IMP (entries 1 to 176 of 353)

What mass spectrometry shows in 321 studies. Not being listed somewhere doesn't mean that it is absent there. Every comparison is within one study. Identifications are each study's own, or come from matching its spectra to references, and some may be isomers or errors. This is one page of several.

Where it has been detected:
* liver (Mus musculus) | 19 studies
* feces (Mus musculus) | 10 studies
* heart (Mus musculus) | 8 studies
* brain (Mus musculus) | 7 studies
* blood (Homo sapiens) | 6 studies
* blood serum (Mus musculus) | 6 studies
* kidney (Mus musculus) | 5 studies
* head (Drosophila melanogaster) | 4 studies
* blood plasma (Homo sapiens) | 4 studies
* hippocampus (Mus musculus) | 4 studies
* cultured cells (Escherichia coli) | 3 studies
* red blood cells (Homo sapiens) | 3 studies
* cerebral cortex (Mus musculus) | 3 studies
* bone marrow-derived dendritic cells (Mus musculus) | 3 studies
* bone marrow-derived macrophages (Mus musculus) | 3 studies
* blood plasma (Mus musculus) | 3 studies
* gastrocnemius muscle (Mus musculus) | 3 studies
* liver (Rattus norvegicus) | 3 studies
* cultured cells (Salmonella enterica) | 3 studies
* cultured cells (Schizosaccharomyces pombe) | 3 studies
* rumen fluid (Bos taurus) | 2 studies
* intestinal contents (Cyprinus carpio) | 2 studies
* liver (Eleutheronema tetradactylum) | 2 studies
* HEK293 cells (Homo sapiens) | 2 studies
* feces (Homo sapiens) | 2 studies
* THP-1 cells (Homo sapiens) | 2 studies
* cultured cells (Komagataella phaffii) | 2 studies
* lung (Mus musculus) | 2 studies
* stomach (Mus musculus) | 2 studies
* tumor-associated macrophages (Mus musculus) | 2 studies
* skeletal muscle (Mus musculus) | 2 studies
* quadriceps muscle (Mus musculus) | 2 studies
* testis (Mus musculus) | 2 studies
* liver (Oncorhynchus mykiss) | 2 studies
* longissimus dorsi muscle (Ovis aries) | 2 studies
* cultured cells (Prochlorococcus marinus) | 2 studies
* esophagus (Rattus norvegicus) | 2 studies
* immature Sertoli cells (Sus scrofa) | 2 studies
* biceps femoris muscle (Sus scrofa) | 2 studies
* salivary gland (Aedes aegypti) | 1 study
* skin (Ahaetulla prasina) | 1 study
* cultured cells (Alexandrium pacificum) | 1 study
* embryo (Anopheles gambiae) | 1 study
* abdomen (Apis mellifera) | 1 study
* liver (Aquarana catesbeiana) | 1 study
* mycelium (Aspergillus fumigatus) | 1 study
* polyp (Aurelia coerulea) | 1 study
* polyp (Aurelia coerulea with Bacillus paramycoides) | 1 study
* leaf (Avena sativa) | 1 study
* coelomic fluid (Azumapecten farreri) | 1 study
* brain (Bombus terrestris) | 1 study
* hemolymph (Bombus terrestris) | 1 study
* whole organism (Bombyx mori) | 1 study
* whole larva (Bombyx mori) | 1 study
* jejunum (Bos grunniens) | 1 study
* jejunum (Bos grunniens with Escherichia coli) | 1 study
* jejunum (Bos grunniens with Escherichia coli with Pediococcus pentosaceus) | 1 study
* liver (Bos taurus) | 1 study
* rumen epithelium (Bos taurus) | 1 study
* rectal contents (Bos taurus) | 1 study
* MDBK cells (Bos taurus) | 1 study
* milk (Bubalus bubalis) | 1 study
* copepodite (Calanus helgolandicus with Calanus finmarchicus) | 1 study
* leaf (Camellia sinensis) | 1 study
* cultured cells (Candida glabrata) | 1 study
* cultured cells (Candidatus Fonsibacter ubiquis) | 1 study
* skeletal muscle (Capra hircus) | 1 study
* milk (Capra hircus) | 1 study
* ovary (Capra hircus) | 1 study
* uterus (Capra hircus) | 1 study
* pericarp (Capsicum annuum) | 1 study
* seed (Capsicum annuum) | 1 study
* placenta (Capsicum annuum) | 1 study
* calyx (Capsicum annuum) | 1 study
* shoot apical meristem (Carica papaya) | 1 study
* cultured cells (Chaetoceros affinis) | 1 study
* cultured cells (Chlorella sp.) | 1 study
* cultured cells (Chromochloris zofingiensis) | 1 study
* cultured cells (Comamonas testosteroni) | 1 study
* visceral mass (Corbicula fluminea) | 1 study
* sperm (Crassostrea gigas) | 1 study
* oocytes (Crassostrea gigas) | 1 study
* CHO cells (Cricetulus griseus) | 1 study
* root (Cucurbita pepo) | 1 study
* hindgut (Cyprinus carpio) | 1 study
* hindgut (Cyprinus carpio with Aeromonas hydrophila) | 1 study
* larva (Danio rerio) | 1 study
* embryo (Danio rerio) | 1 study
* carcass (Drosophila melanogaster) | 1 study
* hemolymph (Drosophila melanogaster) | 1 study
* muscle (Drosophila melanogaster) | 1 study
* gut (Eisenia fetida) | 1 study
* brain (Eleutheronema tetradactylum) | 1 study
* intestine (Eleutheronema tetradactylum) | 1 study
* epidermis (Epinephelus fuscoguttatus x Epinephelus lanceolatus) | 1 study
* milk (Equus asinus) | 1 study
* milk (Equus caballus) | 1 study
* hepatopancreas (Eriocheir sinensis) | 1 study
* lung (Gallus gallus) | 1 study
* lung (Gallus gallus with Avian orthoavulavirus 1) | 1 study
* breast muscle (Gallus gallus) | 1 study
* cecal contents (Gallus gallus) | 1 study
* cecum (Gallus gallus) | 1 study
* liver (Gallus gallus) | 1 study
* subcutaneous adipose tissue (Gallus gallus domesticus) | 1 study
* tuber (Gastrodia elata with Heyndrickxia coagulans) | 1 study
* cultured cells (Gephyrocapsa oceanica) | 1 study
* trophozoites (Giardia duodenalis) | 1 study
* trophozoites (Giardia duodenalis with Giardia lamblia virus) | 1 study
* leaf (Ginkgo biloba) | 1 study
* mycelium (Glomerella cingulata) | 1 study
* cultured cells (Helicobacter pylori) | 1 study
* cultured cells (Heterosigma akashiwo) | 1 study
* erythroblasts (Homo sapiens) | 1 study
* SiHa cells (Homo sapiens) | 1 study
* liver (Homo sapiens) | 1 study
* HONE-1 cells (Homo sapiens) | 1 study
* fibroblasts (Homo sapiens) | 1 study
* colorectal tumor (Homo sapiens) | 1 study
* vagina (Homo sapiens) | 1 study
* HCT116 cells (Homo sapiens) | 1 study
* H1792 cells (Homo sapiens) | 1 study
* HK-2 cells (Homo sapiens) | 1 study
* U2OS cells (Homo sapiens) | 1 study
* A549 cells (Homo sapiens) | 1 study
* dried blood spot (Homo sapiens) | 1 study
* diabetic foot ulcer (Homo sapiens with Staphylococcus aureus) | 1 study
* AGS cells (Homo sapiens) | 1 study
* colon (Homo sapiens) | 1 study
* THLE-2 cells (Homo sapiens) | 1 study
* saliva (Homo sapiens) | 1 study
* monocytes (Homo sapiens) | 1 study
* blood serum (Homo sapiens) | 1 study
* thrombus (Homo sapiens) | 1 study
* skin fibroblasts (Homo sapiens) | 1 study
* platelets (Homo sapiens) | 1 study
* pluripotent stem cells (Homo sapiens) | 1 study
* definitive endoderm (Homo sapiens) | 1 study
* Hep3B cells (Homo sapiens) | 1 study
* gastric cancer cell lines (Homo sapiens) | 1 study
* iPSC-derived neurons (Homo sapiens) | 1 study
* H1975 cells (Homo sapiens) | 1 study
* Ramos cells (Homo sapiens) | 1 study
* B cells (Homo sapiens) | 1 study
* B cells (Homo sapiens with Human gammaherpesvirus 4) | 1 study
* ciPTEC cells (Homo sapiens) | 1 study
* Calu-3 cells (Homo sapiens) | 1 study
* HEK293T cells (Homo sapiens) | 1 study
* patient-derived xenograft tumor (Homo sapiens with Mus musculus) | 1 study
* leukocytes (Homo sapiens) | 1 study
* MIA PaCa-2 cells (Homo sapiens) | 1 study
* SCC13 cells (Homo sapiens) | 1 study
* HSC-3 cells (Homo sapiens) | 1 study
* ciPTEC-14.4 cells (Homo sapiens) | 1 study
* activated T cells (Homo sapiens) | 1 study
* small cell lung cancer cells (Homo sapiens) | 1 study
* Lu-139 xenograft tumor (Homo sapiens with Mus musculus) | 1 study
* xenograft tumor (Homo sapiens with Mus musculus) | 1 study
* glioblastoma xenograft (Homo sapiens with Mus musculus) | 1 study
* MDA-MB-231 cells (Homo sapiens) | 1 study
* nasal mucus (Homo sapiens) | 1 study
* H9 embryonic stem cells (Homo sapiens) | 1 study
* regulatory T cells (Homo sapiens) | 1 study
* colorectum (Homo sapiens) | 1 study
* 786-O cells (Homo sapiens) | 1 study
* pancreas (Homo sapiens) | 1 study
* Panc 10.05 cells (Homo sapiens) | 1 study
* HepG2 cells (Homo sapiens) | 1 study
* ISE6 cells (Ixodes scapularis) | 1 study
* ISE6 cells (Ixodes scapularis with Anaplasma phagocytophilum) | 1 study
* ISE6 cells (Ixodes scapularis with Borrelia burgdorferi) | 1 study
* ISE6 cells (Ixodes scapularis with Rickettsia buchneri) | 1 study
* cultured cells (Klebsiella pneumoniae) | 1 study
* cultured cells (Lactiplantibacillus plantarum) | 1 study
* forewing (Lycorma delicatula) | 1 study
* anterior insular cortex (Macaca fascicularis) | 1 study